# 1-Carboxyethyltyrosine

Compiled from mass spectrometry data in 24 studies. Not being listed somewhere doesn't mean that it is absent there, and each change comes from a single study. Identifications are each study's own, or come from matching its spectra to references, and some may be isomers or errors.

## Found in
• blood plasma (Homo sapiens)	4 studies
• blood serum (Mus musculus)	3 studies
• urine (Homo sapiens)	2 studies
• blood serum (Homo sapiens)	2 studies
• liver (Mus musculus)	2 studies
• Ramos cells (Homo sapiens)	1 study
• skin (Homo sapiens)	1 study
• feces (Homo sapiens)	1 study
• glioblastoma xenograft (Homo sapiens with Mus musculus)	1 study
• pancreas (Homo sapiens)	1 study
• gastrocnemius muscle (Mus musculus)	1 study
• lens (Mus musculus)	1 study
• lens fiber cells (Mus musculus)	1 study
• skeletal muscle (Mus musculus)	1 study
• prostate (Mus musculus)	1 study
• placenta (Mus musculus)	1 study
• brain (Mus musculus)	1 study
• striatum (Mus musculus)	1 study
• blood serum (Rattus norvegicus)	1 study
• blood serum (Sus scrofa)	1 study
• heart (Sus scrofa)	1 study

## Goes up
• venous blood serum of healthy adult men | after maximal exercise vs at rest, untrained men | 4.6× (n=7)
• venous blood serum of healthy adult men | after maximal exercise vs at rest, endurance athletes | 4.7× (n=11)
• venous blood serum of healthy adult men | after maximal exercise vs at rest, natural bodybuilders | 3.4× (n=9)
• venous blood serum of healthy adult men | after maximal exercise vs at rest, sprinters | 4.2× (n=8)
• lyophilized dairy products made from cow's milk | yogurt (fermented) vs non-fermented milk | quantified only in yogurt (n=5)
• human Ramos Burkitt lymphoma cells | oligomycin (1 µM overnight) vs untreated, wild type | 2.5× (n=4)

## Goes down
• blood serum of adult male C57BL/6J mice | high-fat diet vs standard diet, NQO1 transgenic | 1.9× (n=5)
• blood serum of 87-week-old female C57BL/6J mice | calorie restriction (fasted overnight) vs ad libitum feeding (not fasted) | 1.9× (n=8)
• blood serum of 87-week-old female C57BL/6J mice | calorie restriction in two meals (fasted overnight) vs ad libitum feeding (not fasted) | 1.8× (n=8)
• blood serum of 87-week-old female C57BL/6J mice | 4 h time-restricted feeding (fasted overnight) vs ad libitum feeding (not fasted) | 1.6× (n=7)
• blood serum of 87-week-old female C57BL/6J mice | 8 h time-restricted feeding (fasted overnight) vs ad libitum feeding (not fasted) | 2.1× (n=7)
• human Ramos Burkitt lymphoma cells | BCR knockout vs wild type, both with oligomycin (1 µM overnight) | 2.9× (n=4)